# Serum lipids of male C57BL/6J mice with DSS-induced colitis compared with untreated mice (negative-ion LC-MS)

Dextran sodium sulphate (DSS) given in drinking water damages the colonic epithelium and causes an acute colitis that is widely used as a mouse model of ulcerative colitis. Serum was collected on day 8 from mice with DSS colitis and from untreated mice. Circulating lipids were then profiled by untargeted reversed-phase liquid chromatography–mass spectrometry in negative-ion mode.

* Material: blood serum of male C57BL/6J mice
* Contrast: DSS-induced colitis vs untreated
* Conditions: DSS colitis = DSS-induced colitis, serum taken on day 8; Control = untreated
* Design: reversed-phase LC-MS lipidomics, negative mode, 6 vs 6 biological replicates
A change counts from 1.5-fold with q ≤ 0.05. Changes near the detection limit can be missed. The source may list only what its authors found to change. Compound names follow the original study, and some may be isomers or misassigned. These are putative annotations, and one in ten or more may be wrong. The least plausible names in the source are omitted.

Of 104 compounds tested, 3 were higher and none lower in “DSS colitis” than in “Control”.

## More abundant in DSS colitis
* DG 16:0_22:6 [16×, 6/6 agree, q=0.008]
* DG 16:0_22:5 [15×, 6/6 agree, q=0.02]
* DG 18:1_22:6 [4.3×, 6/6 agree, q=0.04]

Each of these diacylglycerols carries a 22-carbon polyunsaturated fatty acid, docosahexaenoic (22:6) or docosapentaenoic (22:5), alongside palmitic or oleic acid. DSS colitis also causes weight loss and reduced feeding, so systemic lipid changes may partly reflect altered nutrition and fat mobilisation rather than the gut inflammation itself. The fatty-acid pairs were assigned by untargeted annotation, not confirmed with standards.